Metabolites of Cytospora chrysosperma mycelium grown with poplar branches

Cytospora chrysosperma (teleomorph Valsa sordida) is a fungus that causes canker disease on poplar and other woody plants. The wild-type strain was grown for two days in shaken potato dextrose broth with sterilized poplar branches added to mimic infection. The harvested culture was ground in liquid nitrogen and extracted in cold methanol for untargeted reverse-phase LC-MS in positive ion mode.

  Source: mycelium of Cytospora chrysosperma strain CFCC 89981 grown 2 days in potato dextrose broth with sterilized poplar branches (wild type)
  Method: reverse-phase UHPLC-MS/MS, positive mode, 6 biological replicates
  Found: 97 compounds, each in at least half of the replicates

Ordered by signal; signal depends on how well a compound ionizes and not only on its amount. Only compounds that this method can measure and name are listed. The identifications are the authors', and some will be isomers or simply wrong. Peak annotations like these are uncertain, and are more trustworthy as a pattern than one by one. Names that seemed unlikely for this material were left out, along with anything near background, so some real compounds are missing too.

  Betaine
  Phenylalanine
  Tyrosine
  Tryptophan
  Pyroglutamic acid
  LPC 18:3
  Valine
  Nicotinic acid
  Proline
  Pipecolic acid
  9-OxoODE
  Adenosine
  LPE 18:1
  Glutamine
  Glutamic acid
  PC 18:2_18:2
  5'-Methylthioadenosine
  PE 18:2_18:2
  Glucosamine
  gamma-Glu-Gln
  CAR 2:0
  NAD+
  LPC 16:0
  N6,N6,N6-Trimethyllysine
  Phytosphingosine
  PE 18:1_18:2
  Lysine
  Methionine
  Hypoxanthine
  Argininosuccinic acid
  LPE 18:0
  S-Adenosylhomocysteine
  2-Aminoadipic acid
  PE 18:2_18:3
  Nicotinamide
  gamma-Glu-Glu
  ADP
  MG 18:1
  UDP
  Fructose 1,6-bisphosphate
  Carnitine
  NMN
  Ergothioneine
  NADP+
  Riboflavin
  Spermidine
  FMN
  Glu-Thr
  Histidinol
  N-Acetylornithine
  PC 18:2_18:3
  Ala-Pro
  3'-AMP
  gamma-Glu-Leu
  Deoxyadenosine
  MG 16:0
  Maltose
  9,10-DiHOME
  GDP-mannose
  CDP-choline
  Pyridoxine
  Asp-Phe
  Gly-Pro
  DG 16:0_18:1
  Val-Pro
  N6-Acetyllysine
  Citrulline
  Gly-Val
  GDP
  Gly-Leu
  Tryptophol
  Ribulose 5-phosphate
  4-Guanidinobutanoic acid
  Glucose 1-phosphate
  Indole-3-acetic acid
  Leu-Pro
  Gly-Tyr
  Ala-Tyr
  LPE 16:1
  GMP
  Phenyllactic acid
  Orotic acid
  Kynurenine
  S-Adenosylmethionine
  Thiamine
  4-Hydroxybenzoic acid
  Ala-Ile
  Pyridoxal 5'-phosphate
  Ala-Lys
  Ala-Val
  UMP
  Val-Phe
  FAD
  Thr-Leu
  Ala-Leu
  Xanthine
  Phe-Pro

Betaine and the aromatic amino acids phenylalanine, tyrosine and tryptophan lead the list, with other free amino acids, nucleotides, redox cofactors (NAD+, NADP+, FAD, FMN) and lysophospholipids also detected. The culture contained potato broth and poplar wood, so some compounds, such as sugars, amino acids or plant-type metabolites, may partly come from the medium and not from the fungus alone.